== 2-Hydroxypalmitic acid ==

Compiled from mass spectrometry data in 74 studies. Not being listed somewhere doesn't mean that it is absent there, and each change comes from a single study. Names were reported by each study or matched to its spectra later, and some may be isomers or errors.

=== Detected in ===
- blood plasma (Homo sapiens): 15 studies
- blood serum (Homo sapiens): 7 studies
- blood serum (Mus musculus): 7 studies
- feces (Homo sapiens): 5 studies
- brain (Mus musculus): 5 studies
- leaf (Arabidopsis thaliana): 2 studies
- leaf (Arabidopsis thaliana with Pseudomonas syringae): 2 studies
- feces (Mus musculus): 2 studies
- cecal contents (Mus musculus): 2 studies
- liver (Mus musculus): 2 studies
- blood plasma (Mus musculus): 2 studies
- grain (Oryza sativa): 2 studies
- seed (Amaranthus caudatus): 1 study
- seed (Amaranthus cruentus): 1 study
- seed (Amaranthus hypochondriacus): 1 study
- root (Arabidopsis thaliana): 1 study
- whole plant (Arabidopsis thaliana): 1 study
- feces (Felis catus): 1 study
- HEK293 cells (Homo sapiens): 1 study
- saliva (Homo sapiens): 1 study
- colostrum (Homo sapiens): 1 study
- 786-O xenograft tumor (Homo sapiens with Mus musculus): 1 study
- bronchial epithelial lining fluid (Homo sapiens): 1 study
- nasal lavage fluid (Homo sapiens): 1 study
- PC-3M cells (Homo sapiens): 1 study
- skin (Homo sapiens): 1 study
- patient-derived xenograft tumor (Homo sapiens with Mus musculus): 1 study
- breast tumor (Homo sapiens): 1 study
- meconium (Homo sapiens): 1 study
- HepaRG cells (Homo sapiens): 1 study
- hepatocytes (Homo sapiens): 1 study
- MCF-7 cells (Homo sapiens): 1 study
- MDA-MB-231 cells (Homo sapiens): 1 study
- glioblastoma xenograft (Homo sapiens with Mus musculus): 1 study
- pancreas (Homo sapiens): 1 study
- ISE6 cells (Ixodes scapularis): 1 study
- ISE6 cells (Ixodes scapularis with Anaplasma phagocytophilum): 1 study
- ISE6 cells (Ixodes scapularis with Borrelia burgdorferi): 1 study
- ISE6 cells (Ixodes scapularis with Rickettsia buchneri): 1 study
- seed (Medicago truncatula): 1 study
- hippocampus (Mus musculus): 1 study
- MSIE cells (Mus musculus): 1 study
- gastrocnemius muscle (Mus musculus): 1 study
- embryonic stem cells (Mus musculus): 1 study
- prostate (Mus musculus): 1 study
- placenta (Mus musculus): 1 study
- fetal serum (Mus musculus): 1 study
- embryonic fibroblasts (Mus musculus): 1 study
- striatum (Mus musculus): 1 study
- heart (Mus musculus): 1 study
- quadriceps muscle (Mus musculus): 1 study
- cecal content (Rattus norvegicus): 1 study
- blood serum (Rattus norvegicus): 1 study
- hepatocytes (Rattus norvegicus): 1 study
- blood serum (Sus scrofa): 1 study
- heart (Sus scrofa): 1 study
- cultured cells (Trichosporon asahii): 1 study
- supragingival dental plaque (microbial community with Homo sapiens): 1 study

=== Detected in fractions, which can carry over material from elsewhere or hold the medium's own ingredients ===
- HepaRG cells, culture medium (Homo sapiens): 1 study

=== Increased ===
- EDTA blood plasma of adults; acute GvHD onset vs no GvHD, both after allogeneic stem cell transplant: 1.9× (n=12)
- EDTA blood plasma of adults; transplant recipients without GvHD (day 90) vs healthy sibling donors: 2× (n=31)
- EDTA blood plasma of adults; transplant recipients at acute GvHD onset vs healthy sibling donors: 4× (n=12)
- Trichosporon asahii yeast cells cultured in YPD medium; fluconazole-resistant vs fluconazole-sensitive strain, both untreated: 2.9× (n=6)
- mature unmilled grains of Asian rice (Oryza sativa) varieties; black rice varieties vs red rice varieties: 4.8× (n=24)
- leaves of 5-week-old Arabidopsis thaliana plants (Col-0 background); P. syringae DC3000 vs mock (72 h), wild type Col-0: 2.6× (n=4)
- leaves of 5-week-old Arabidopsis thaliana plants (Col-0 background); P. syringae DC3000 vs mock (72 h), med16 mutant: 5.2× (n=4)
- leaves of 5-week-old Arabidopsis thaliana plants (Col-0 background); P. syringae DC3000 vs mock (72 h), med18 mutant: 7× (n=4)
- leaves of 5-week-old Arabidopsis thaliana plants (Col-0 background); P. syringae DC3000 vs mock (72 h), cdk8 mutant: 5× (n=4); this study has 2 more such comparisons
- human PC-3M prostate cancer cells; KMT9α siRNA knockdown vs control siRNA (72 h): 2.7× (n=6)
- dorsolateral prostate lobes of 24-week-old FVB mice; Hi-MYC vs wild type, both on control diet: 2.5× (n=6)
- dorsolateral prostate lobes of 24-week-old FVB mice; Hi-MYC vs wild type, both on high-fat diet: 3.1× (n=6)

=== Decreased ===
- feces of female C57BL/6J mice; antibiotic treatment vs untreated: 12× (n=8)
- mature unmilled grains of Asian rice (Oryza sativa) varieties; red rice varieties vs brown rice varieties: 3.5× (n=4)
- skin biopsies from the lower leg of older human adults; acute wound edge day 1 vs unwounded skin: 1.7× (n=13)